# Positive-mode metabolites of Arabidopsis thaliana plants grown in soil contaminated with mixed organic pollutants

Arabidopsis thaliana plants were grown in soil carrying residues of several organic pollutants, with or without treatment of the soil with silicon dioxide nanoparticles, which are thought to reduce how much pollutant ends up in the plant. Whole plant material from treated and untreated groups was extracted and profiled by untargeted reverse-phase liquid chromatography–mass spectrometry in positive ion mode.

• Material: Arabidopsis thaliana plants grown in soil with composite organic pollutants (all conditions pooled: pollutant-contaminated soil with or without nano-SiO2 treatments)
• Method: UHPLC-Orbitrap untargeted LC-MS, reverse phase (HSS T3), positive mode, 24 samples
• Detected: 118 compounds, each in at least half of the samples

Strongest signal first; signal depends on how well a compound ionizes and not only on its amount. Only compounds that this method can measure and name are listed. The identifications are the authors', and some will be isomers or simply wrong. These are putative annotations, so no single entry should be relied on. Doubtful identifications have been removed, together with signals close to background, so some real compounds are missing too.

1. Isoleucine
2. 12-OPDA
3. Arginine
4. 13-OxoODE
5. Hypoxanthine
6. Adenine
7. MG 18:3
8. Valine
9. Tyrosine
10. Leu-Pro
11. Val-Pro
12. Proline
13. Lys-Ile
14. Val-Glu
15. Guanine
16. Phe-Pro
17. Thr-Leu
18. Pyroglutamic acid
19. Phytosphingosine
20. LPC 18:3
21. Nicotinic acid
22. LPC 18:2
23. Pipecolic acid
24. Thr-Pro
25. Glutamic acid
26. His-Leu
27. DG 18:3_18:3
28. Indole-3-carboxaldehyde
29. Isorhamnetin 3-O-glucoside
30. Tryptophan
31. Ser-Leu
32. Val-Leu
33. Leu-Val
34. Pantothenic acid
35. Leu-Thr
36. Ser-Val
37. Methionine
38. Uracil
39. MG 16:0
40. Leu-Leu
41. Ile-Gln
42. Lysine
43. Leu-Asn
44. Histidine
45. Ile-Asn
46. Leu-Gln
47. MG 18:2
48. Tyr-Pro
49. Leu-Gly
50. Glutamine
51. LPC 16:0
52. LPC 18:1
53. Tyr-Val
54. Gly-Leu
55. LPE 18:2
56. Leu-Glu
57. Ile-Phe
58. Tyr-Leu
59. Thr-Phe
60. Tyr-Glu
61. His-Phe
62. Leu-Ile
63. Phe-Ile
64. Cytosine
65. Ile-Ala
66. Arg-Val
67. Phe-Gly
68. Met-Pro
69. Ser-Tyr
70. Lys-Phe
71. LPE 16:0
72. Glu-Leu
73. Sphinganine
74. Tyr-Gly
75. Tyr-Ile
76. Asp-Val
77. Thr-Tyr
78. Asn-Val
79. Pyridoxine
80. 12-Hydroxyjasmonic acid
81. Asp-Phe
82. LPE 18:1
83. Citrulline
84. Gly-Phe
85. Oxindole-3-acetic acid
86. Ferulic acid
87. Gln-Phe
88. Tyr-Thr
89. LPC 18:0
90. Ile-Trp
91. Gly-Pro
92. Asn-Tyr
93. Val-Val
94. Asp-Tyr
95. Asparagine
96. Leu-Trp
97. Glu-Glu
98. Nicotinamide
99. Lys-Gly
100. Trp-Leu
101. Methionine sulfoxide
102. Lys-Ala
103. MG 18:1
104. LPE 18:0
105. Phe-Ala
106. Indole-3-acetyl-aspartic acid
107. Tyr-Phe
108. Thymine
109. Trp-Glu
110. Trp-Ser
111. Phe-Phe
112. Isopentenyladenosine
113. Zeatin riboside
114. Trp-Gly
115. Jasmonoylisoleucine
116. Coniferyl aldehyde
117. Spermidine
118. Ascorbigen

Free amino acids such as isoleucine, arginine, valine and tyrosine rank high, together with many dipeptides. Dipeptide assignments from untargeted matching are tentative. The jasmonate precursor 12-OPDA and the oxidized fatty acid 13-OxoODE are also prominent, along with monoacylglycerols and lysophosphatidylcholines carrying 18:3 chains, the fatty acid that dominates Arabidopsis leaf membranes.